PC 40:7

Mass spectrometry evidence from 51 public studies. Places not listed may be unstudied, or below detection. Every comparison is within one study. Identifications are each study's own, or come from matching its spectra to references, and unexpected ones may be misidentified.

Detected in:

- blood plasma (Homo sapiens)	9 studies
- blood serum (Homo sapiens)	6 studies
- liver (Mus musculus)	4 studies
- heart (Mus musculus)	4 studies
- liver (Eleutheronema tetradactylum)	2 studies
- liver (Aquarana catesbeiana)	1 study
- young adult (Caenorhabditis elegans)	1 study
- copepodite (Calanus helgolandicus with Calanus finmarchicus)	1 study
- larva (Danio rerio)	1 study
- cultured cells (Emiliania huxleyi)	1 study
- blood plasma (Gadus morhua)	1 study
- peripheral blood mononuclear cells (Homo sapiens)	1 study
- blood (Homo sapiens)	1 study
- skeletal muscle (Homo sapiens)	1 study
- heart left ventricle (Homo sapiens)	1 study
- breast cancer cell lines (Homo sapiens)	1 study
- colorectal tumor (Homo sapiens)	1 study
- neuroblastoma PDX-derived organoid cells (Homo sapiens)	1 study
- breast milk (Homo sapiens)	1 study
- H1975 cells (Homo sapiens)	1 study
- esophageal squamous cell carcinoma cells (Homo sapiens)	1 study
- colon (Macaca fascicularis)	1 study
- sperm (Mus musculus)	1 study
- gastrocnemius muscle (Mus musculus)	1 study
- blood plasma (Mus musculus)	1 study
- brain (Mus musculus)	1 study
- brown adipose tissue (Mus musculus)	1 study
- blood serum (Mus musculus)	1 study
- ovary (Mytilus edulis)	1 study
- testis (Mytilus edulis)	1 study
- intestine (Seriola dumerili)	1 study
- ocean water column (microbial community)	1 study

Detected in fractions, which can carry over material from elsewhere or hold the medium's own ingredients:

- liver, microsomes (Gadus morhua)	1 study
- hepatocytes, lipid droplets (Mus musculus)	1 study

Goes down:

- hepatocyte PGC-1α4 overexpression vs Alb-Cre control, females on MASLD diet, in liver of female mice fed a high-fat, high-fructose, cholesterol-rich diet: 1.7x (n=10)

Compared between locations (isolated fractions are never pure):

- ovary vs testis, in Mytilus edulis: 2x lower (n=43)